Title: Polar metabolites in mouse Hoxb8-ER myeloid progenitor clones with Sox4 overexpression versus control

Mouse bone marrow cells were conditionally immortalized with an estrogen-regulated Hoxb8 fusion and grown with estradiol and stem cell factor. Under these conditions they remain granulocyte-monocyte progenitors, and single-cell clones were derived from them. Sister lines from the same parental clones were given either control vectors or a vector overexpressing Sox4. Sox4 is a SoxC transcription factor linked to stem-like states and leukemia. Polar metabolites were profiled by HILIC LC-MS.

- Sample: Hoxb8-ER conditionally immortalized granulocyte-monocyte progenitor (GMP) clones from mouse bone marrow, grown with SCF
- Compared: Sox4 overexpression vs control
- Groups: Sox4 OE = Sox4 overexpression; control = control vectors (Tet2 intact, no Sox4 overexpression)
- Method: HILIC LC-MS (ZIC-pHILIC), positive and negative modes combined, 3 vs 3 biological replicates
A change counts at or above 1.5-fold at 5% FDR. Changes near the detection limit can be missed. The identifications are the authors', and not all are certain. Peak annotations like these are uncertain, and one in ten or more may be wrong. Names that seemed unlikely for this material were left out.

Of 33 compounds tested, 3 were higher and none lower in “Sox4 OE” than in “control”.

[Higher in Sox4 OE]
- Hydroxyglutaric acid — 7.9x, 3/3 agree
- Citrulline — 5.2x, 3/3 agree
- ATP — 3x, 3/3 agree

Hydroxyglutaric acid shows the largest rise, followed by citrulline and ATP. The method does not say which isomer of hydroxyglutaric acid this is, so the oncometabolite 2-hydroxyglutarate cannot be told apart from related forms, and its D and L enantiomers were not resolved. The shift appears whether or not Tet2 is also deleted, which points to Sox4 rather than Tet2 as the driver. The replicates are repeat cultures of clonal lines, not cells from separate mice.